Title: SM 35:1;O2

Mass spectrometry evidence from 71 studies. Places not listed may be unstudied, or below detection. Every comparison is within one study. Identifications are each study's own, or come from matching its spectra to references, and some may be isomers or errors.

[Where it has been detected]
* blood plasma (Homo sapiens) | 13 studies
* blood serum (Mus musculus) | 8 studies
* blood serum (Homo sapiens) | 7 studies
* liver (Mus musculus) | 4 studies
* breast milk (Homo sapiens) | 3 studies
* heart (Mus musculus) | 3 studies
* blood plasma (Mus musculus) | 3 studies
* whole organism (Caenorhabditis elegans) | 2 studies
* feces (Homo sapiens) | 2 studies
* gastrocnemius muscle (Mus musculus) | 2 studies
* quadriceps muscle (Mus musculus) | 2 studies
* brain (Mus musculus) | 2 studies
* young adult (Caenorhabditis elegans) | 1 study
* heart left ventricle (Homo sapiens) | 1 study
* colostrum (Homo sapiens) | 1 study
* N/TERT-1 cells (Homo sapiens) | 1 study
* bronchial epithelial lining fluid (Homo sapiens) | 1 study
* Ramos cells (Homo sapiens) | 1 study
* B cells (Homo sapiens with Human gammaherpesvirus 4) | 1 study
* skin (Homo sapiens) | 1 study
* patient-derived xenograft tumor (Homo sapiens with Mus musculus) | 1 study
* breast tumor (Homo sapiens) | 1 study
* meconium (Homo sapiens) | 1 study
* leukocytes (Homo sapiens) | 1 study
* MCF-7 cells (Homo sapiens) | 1 study
* MDA-MB-231 cells (Homo sapiens) | 1 study
* glioblastoma xenograft (Homo sapiens with Mus musculus) | 1 study
* pancreas (Homo sapiens) | 1 study
* Panc 10.05 cells (Homo sapiens) | 1 study
* breast cancer cell lines (Homo sapiens) | 1 study
* ISE6 cells (Ixodes scapularis) | 1 study
* ISE6 cells (Ixodes scapularis with Anaplasma phagocytophilum) | 1 study
* ISE6 cells (Ixodes scapularis with Borrelia burgdorferi) | 1 study
* ISE6 cells (Ixodes scapularis with Rickettsia buchneri) | 1 study
* MSIE cells (Mus musculus) | 1 study
* C2C12 cells (Mus musculus) | 1 study
* epididymal white adipose tissue (Mus musculus) | 1 study
* skeletal muscle (Mus musculus) | 1 study
* visceral white adipose tissue (Mus musculus) | 1 study
* embryonic stem cells (Mus musculus) | 1 study
* prostate (Mus musculus) | 1 study
* placenta (Mus musculus) | 1 study
* fetal serum (Mus musculus) | 1 study
* cerebral cortex (Mus musculus) | 1 study
* embryonic fibroblasts (Mus musculus) | 1 study
* striatum (Mus musculus) | 1 study
* alveolar macrophages (Mus musculus) | 1 study
* blood serum (Rattus norvegicus) | 1 study
* blood serum (Sus scrofa) | 1 study
* heart (Sus scrofa) | 1 study

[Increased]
* blood serum of 24-week-old FVB mice | high-fat diet vs control diet, both wild type | 2.5× (n=6)
* blood serum of 24-week-old FVB mice | high-fat diet vs control diet, both Hi-MYC | 2.7× (n=6)
* immortalized mouse small intestinal epithelial (MSIE) cells | 2 mM butyrate (2 days) vs untreated | 1.9× (n=4)

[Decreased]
* skin biopsies from the lower leg of older human adults | acute wound edge day 7 vs unwounded skin | 1.6× (n=13)